== TG 22:6_34:2 ==

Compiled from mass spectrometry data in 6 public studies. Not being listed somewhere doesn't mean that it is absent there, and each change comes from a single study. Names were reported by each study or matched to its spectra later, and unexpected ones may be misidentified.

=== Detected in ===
• N/TERT-1 cells (Homo sapiens); 1 study
• 786-O xenograft tumor (Homo sapiens with Mus musculus); 1 study
• blood serum (Homo sapiens); 1 study
• blood plasma (Homo sapiens); 1 study
• breast cancer cell lines (Homo sapiens); 1 study
• EO771 cells (Mus musculus); 1 study

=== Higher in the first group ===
• acute COVID-19 (at hospital admission) vs healthy controls — EDTA blood plasma of adults — 1.6x (n=28)
• palmitoleic acid (5 µM, 2 days) vs DMSO — mouse EO771 breast cancer cells — 27x (n=3)